## Serum metabolites across female rats given glyphosate, Roundup or a six-pesticide mixture

Female Sprague-Dawley rats drank water containing glyphosate acid or the Roundup formulation MON 52276 at 0.5, 50 or 175 mg/kg body weight per day of glyphosate, a mixture of six food-residue pesticides (glyphosate, azoxystrobin, boscalid, chlorpyrifos, imidacloprid and thiabendazole) each at its EU acceptable daily intake, or plain water. Exposure lasted 90 days, after which serum was collected. Roundup formulations contain co-formulant surfactants in addition to glyphosate.

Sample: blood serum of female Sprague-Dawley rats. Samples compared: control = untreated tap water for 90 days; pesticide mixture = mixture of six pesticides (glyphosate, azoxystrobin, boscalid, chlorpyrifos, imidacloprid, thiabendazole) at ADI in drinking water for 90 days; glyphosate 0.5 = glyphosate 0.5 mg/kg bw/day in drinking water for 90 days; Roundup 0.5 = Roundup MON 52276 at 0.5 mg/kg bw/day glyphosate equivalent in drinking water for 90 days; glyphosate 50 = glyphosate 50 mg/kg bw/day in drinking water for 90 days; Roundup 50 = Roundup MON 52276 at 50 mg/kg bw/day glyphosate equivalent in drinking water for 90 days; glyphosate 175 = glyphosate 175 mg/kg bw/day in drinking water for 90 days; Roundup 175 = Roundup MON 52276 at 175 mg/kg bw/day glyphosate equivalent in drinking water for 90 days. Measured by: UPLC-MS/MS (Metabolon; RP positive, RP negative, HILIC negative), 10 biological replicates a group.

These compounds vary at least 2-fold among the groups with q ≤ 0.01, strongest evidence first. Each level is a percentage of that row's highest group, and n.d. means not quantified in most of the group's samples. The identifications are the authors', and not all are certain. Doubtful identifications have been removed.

metabolite	control	pesticide mixture	glyphosate 0.5	Roundup 0.5	glyphosate 50	Roundup 50	glyphosate 175	Roundup 175
Equol sulfate	24	33	20	23	10	35	10	100
Cholic acid	29	97	15	35	8	21	15	100
Pipecolic acid	94	23	100	66	79	81	66	85
3-Oxocholic acid	34	100	16	35	11	21	18	79
1-Methylnicotinamide	45	93	50	68	47	95	56	100
N-Acetylmethionine sulfoxide	60	38	68	64	100	66	86	47
6-Oxopiperidine-2-carboxylic acid	39	34	59	57	100	38	73	36
Indoleacetylglycine	55	42	65	73	64	100	80	79
3-Methoxycatechol sulfate	31	41	49	54	48	53	100	38
Xanthurenic acid	55	37	100	54	77	66	74	45
Glutaric acid	100	62	80	74	95	48	71	58
Azelaic acid	48	36	68	59	100	39	77	41
4-Hydroxyphenylacetic acid	77	40	100	69	77	82	68	78
Ectoine	50	55	75	73	100	53	84	45
Kynurenic acid	67	45	100	67	84	79	82	59

The primary bile acid cholic acid and its derivative 3-oxocholic acid are highest in the six-pesticide mixture and high-dose Roundup groups. 1-Methylnicotinamide, a breakdown product of nicotinamide, is raised in the mixture group and in the middle and high Roundup doses, but much less after glyphosate alone. Pipecolic acid, a lysine catabolite, is lowest in the mixture group.